== Polar metabolites detected in shoots of unstressed Lotus japonicus Gifu B-129 ==

Gifu B-129 is the standard reference accession of the model legume Lotus japonicus. Shoots made up of leaves, petioles and stems were taken from soil-grown control plants that received no added NaCl over about a month of growth. Polar metabolites were extracted, derivatized and analysed by gas chromatography–time-of-flight mass spectrometry.

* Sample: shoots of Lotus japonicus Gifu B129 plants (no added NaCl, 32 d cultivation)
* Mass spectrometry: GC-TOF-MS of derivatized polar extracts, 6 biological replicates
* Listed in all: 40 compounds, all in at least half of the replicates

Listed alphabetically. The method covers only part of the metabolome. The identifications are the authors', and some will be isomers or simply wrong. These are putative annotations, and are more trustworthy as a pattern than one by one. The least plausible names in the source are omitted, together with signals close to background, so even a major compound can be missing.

2-Isopropylmalic acid; 3-Hydroxy-3-methylglutaric acid; 4-Hydroxybenzoic acid; 4-Hydroxycinnamic acid; 4-O-Methyl-myo-inositol; Alanine; Asparagine; Azelaic acid; beta-Alanine; Caffeic acid; Citramalic acid; Dehydroascorbic acid; Erythronic acid; Erythronolactone; Ferulic acid; Fumaric acid; Galactaric acid; Galactinol; Galactonic acid; Glucaric acid; Gluconolactone; Glutamic acid; Glyceric acid; Glycerophosphoglycerol; Gulonic acid.
Malonic acid; Methyl glucoside; myo-Inositol; Oxalic acid; Palmitic acid; Pinitol; Pipecolic acid; Proline; Putrescine; Raffinose; Serine; Threonic acid; Threonine; Trehalose; Uric acid.

Proline, a well-known compatible solute, is among the amino acids detected, together with asparagine, glutamic acid, serine and threonine. Pipecolic acid, pinitol, ononitol and raffinose-family sugars are also present.